Title: 12-Ketodeoxycholic acid

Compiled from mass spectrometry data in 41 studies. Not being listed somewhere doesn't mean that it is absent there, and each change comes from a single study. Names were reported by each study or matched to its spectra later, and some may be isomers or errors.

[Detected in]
feces (Mus musculus) [12 studies]
feces (Homo sapiens) [11 studies]
cecal contents (Mus musculus) [4 studies]
intestinal contents (Mus musculus) [3 studies]
colon contents (Mus musculus) [2 studies]
blood serum (Mus musculus) [2 studies]
cecal contents (Gallus gallus) [1 study]
cecal contents (Mus musculus with Clostridioides difficile) [1 study]
feces (Mus musculus with Romboutsia ilealis) [1 study]
colorectal tumor (Mus musculus) [1 study]
feces (Ovis aries) [1 study]
cecal contents (Rattus norvegicus) [1 study]
blood serum (Rattus norvegicus) [1 study]
feces (Rhinolophus ferrumequinum) [1 study]

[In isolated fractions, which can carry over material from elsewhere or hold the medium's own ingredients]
duodenum, mucus (Camelus bactrianus) [1 study]
jejunum, mucus (Camelus bactrianus) [1 study]
ileum, mucus (Camelus bactrianus) [1 study]

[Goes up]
cecal contents of mice; cerulein-induced acute pancreatitis vs untreated, intestinal Muc2 knockout: 2.1× (n=6)
colorectal tumours of AOM/DSS-treated female C57BL/6J mice; Faecalibacterium prausnitzii plus Peptostreptococcus stomatis vs no bacterial intervention: 4.4× (n=3)
colonic feces of mice; L-NAME/high-salt hypertension vs normal control: 2.1× (n=6)

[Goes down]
blood plasma of adult Chinchilla rabbits; Nitroproston vs saline vehicle, 2 min after injection: 2.3× (n=6)
blood plasma of adult Chinchilla rabbits; Nitroproston vs saline vehicle, 4 min after injection: 2.3× (n=6)
blood plasma of adult Chinchilla rabbits; Nitroproston vs saline vehicle, 6 min after injection: 2.6× (n=6)
blood plasma of adult Chinchilla rabbits; Nitroproston vs saline vehicle, 8 min after injection: 3.9× (n=6); this study has 3 more such comparisons
rectal feces of Hu sheep lambs; after weaning vs before weaning: 1.8× (n=13)
feces of mice; antibiotic treatment vs none, both PRV-infected (2 dpi): 150× (n=4)